**Targeted metabolites in human HEK293T cells expressing SNRPB or SNRPN transgenes**

Human HEK293T cells were engineered to express either SNRPB or its paralogue SNRPN. Both encode Sm-class core proteins of the spliceosomal small nuclear ribonucleoproteins, but SNRPB is broadly expressed while the imprinted SNRPN gene is mainly active in brain. The cells were treated with cycloheximide, which blocks protein synthesis, or with ethanol as the vehicle control. Polar metabolites were extracted in cold methanol and matched to an in-house library of reference standards by mass, fragmentation spectrum and retention time, with all conditions pooled here.

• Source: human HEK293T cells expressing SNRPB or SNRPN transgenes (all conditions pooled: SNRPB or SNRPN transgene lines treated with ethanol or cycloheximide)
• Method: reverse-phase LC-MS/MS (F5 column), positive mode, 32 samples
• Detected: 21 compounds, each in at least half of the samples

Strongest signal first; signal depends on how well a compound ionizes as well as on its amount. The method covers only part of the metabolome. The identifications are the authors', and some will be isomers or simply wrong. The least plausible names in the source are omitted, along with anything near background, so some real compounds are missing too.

• Phosphocholine
• CAR 2:0 | found in 31 of 32
• CAR 3:0
• CAR 14:0
• Glutamic acid
• CAR 4:0
• N-Acetylaspartic acid
• UMP
• S-Adenosylmethionine
• Sphingosine
• Pantothenic acid
• NADP+
• CDP-choline
• Proline
• S-Adenosylhomocysteine | found in 31 of 32
• Tryptophan
• Acetylspermidine
• Spermidine
• Valine
• N-Acetylglutamic acid
• Spermine | found in 31 of 32

Phosphocholine, the first intermediate in phosphatidylcholine synthesis, leads the list, and CDP-choline from the same pathway is also detected. Acetylcarnitine, propionylcarnitine and other acylcarnitines follow, alongside the methyl-cycle pair S-adenosylmethionine and S-adenosylhomocysteine and the polyamines spermidine, acetylspermidine and spermine. Signal in positive-mode electrospray depends strongly on how well each compound ionizes, so the order reflects detector response as much as cellular amount.